## Lipid differences between WHO grade III and grade I human meningiomas (negative-mode LC-MS)

Anaplastic (grade III) meningiomas are the malignant form in the World Health Organization grading, whereas grade I tumours are benign. Flash-frozen resected tumours of the two grades were compared by untargeted reversed-phase LC-MS lipidomics in negative ion mode.

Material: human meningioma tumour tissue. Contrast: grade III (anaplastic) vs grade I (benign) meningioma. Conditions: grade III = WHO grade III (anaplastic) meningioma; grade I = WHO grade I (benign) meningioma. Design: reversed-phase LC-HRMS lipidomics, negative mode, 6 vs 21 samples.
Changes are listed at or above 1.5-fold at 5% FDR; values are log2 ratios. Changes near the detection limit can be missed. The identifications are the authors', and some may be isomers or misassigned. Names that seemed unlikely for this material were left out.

Of 90 compounds tested, 7 were higher and 3 lower in “grade III” than in “grade I”.

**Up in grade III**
LPC 16:1	+1.7, q=0.04
PE 16:0_20:3	+1.6, q=0.02
PC 14:0_16:0	+1.3, q=0.01
PC O-18:0/20:4	+1.1, q=0.01
PC 16:0_16:1	+0.9, q=0.02
LPE 16:0	+0.7, q=0.009
PE P-18:0/20:3	+0.6, q=0.02

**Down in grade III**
PE P-16:0/18:1	-1.3, q=0.0003
PE P-18:0/18:1	-1.1, q=0.0003
PE P-18:1/18:1	-0.7, q=0.01

Three ethanolamine plasmalogens carrying an 18:1 chain are lower in anaplastic tumours. LPC 16:1, PC 14:0_16:0, PC 16:0_16:1, PC O-18:0/20:4 and LPE 16:0 are higher. The grade III group is small, and tumour tissue is heterogeneous and contains blood.